# Glycolytic, citric acid cycle and nucleotide metabolites in Cox10-deleted versus control mouse lung endothelial cells

Endothelial cells were isolated from the lungs of mice carrying a floxed Cox10 gene by selecting CD31-positive cells with magnetic beads, then grown in culture. Cox10 encodes heme A farnesyltransferase, an assembly factor needed to build cytochrome c oxidase (respiratory complex IV), so deleting it leaves cells respiration-deficient. Deletion was done in culture by exposing the cells to a cell-permeable Cre recombinase protein, and untreated floxed cells served as controls. Sugar phosphates, organic acids and nucleotides were measured by targeted anion-exchange chromatography with high-resolution mass spectrometry.

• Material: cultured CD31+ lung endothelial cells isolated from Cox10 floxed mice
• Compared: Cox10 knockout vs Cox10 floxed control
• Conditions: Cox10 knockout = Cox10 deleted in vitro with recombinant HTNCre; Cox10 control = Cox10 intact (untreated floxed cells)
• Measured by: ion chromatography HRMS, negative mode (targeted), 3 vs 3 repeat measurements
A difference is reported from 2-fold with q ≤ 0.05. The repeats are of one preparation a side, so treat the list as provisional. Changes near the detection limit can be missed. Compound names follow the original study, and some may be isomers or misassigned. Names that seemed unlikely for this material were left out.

Of 14 compounds compared, none was higher and 8 lower in “Cox10 knockout” than in “Cox10 control”.

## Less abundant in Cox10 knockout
metabolite	fold	consistent replicates
Fructose 1,6-bisphosphate	19×	3/3
CDP	15×	3/3
UDP	11×	3/3
Glucose 6-phosphate	9.5×	3/3
Fructose 6-phosphate	7.7×	3/3
UMP	3.2×	3/3
ATP	3.2×	3/3
CMP	2.8×	3/3

The pyrimidine nucleotides CDP, UDP, UMP and CMP are all lower in the knockout cells, which fits the dependence of de novo pyrimidine synthesis (through dihydroorotate dehydrogenase) on a working respiratory chain. Upper glycolytic sugar phosphates (fructose 1,6-bisphosphate, glucose 6-phosphate, fructose 6-phosphate) and ATP are also lower. The replicates are technical replicates within a single experiment, and only the knockout cells received the Cre protein treatment.